## 3-Hydroxyoctanoylglycine

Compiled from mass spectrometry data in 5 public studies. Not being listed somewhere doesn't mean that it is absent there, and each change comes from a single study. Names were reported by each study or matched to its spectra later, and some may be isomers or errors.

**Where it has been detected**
blood serum (Mus musculus): 2 studies
urine (Homo sapiens): 1 study
blood plasma (Mus musculus): 1 study
placenta (Mus musculus): 1 study
fetal serum (Mus musculus): 1 study
liver (Mus musculus): 1 study

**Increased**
calorie restriction (fasted overnight) vs ad libitum feeding (not fasted), in blood serum of 87-week-old female C57BL/6J mice: 5.4-fold (n=8)
calorie restriction in two meals (fasted overnight) vs ad libitum feeding (not fasted), in blood serum of 87-week-old female C57BL/6J mice: 4.1-fold (n=8)
4 h time-restricted feeding (fasted overnight) vs ad libitum feeding (not fasted), in blood serum of 87-week-old female C57BL/6J mice: 6-fold (n=7)
8 h time-restricted feeding (fasted overnight) vs ad libitum feeding (not fasted), in blood serum of 87-week-old female C57BL/6J mice: 4.1-fold (n=7)
postnatal day 56 vs postnatal day 21, vehicle-treated, in liver of C57BL/6 mice: 2.8-fold (n=6)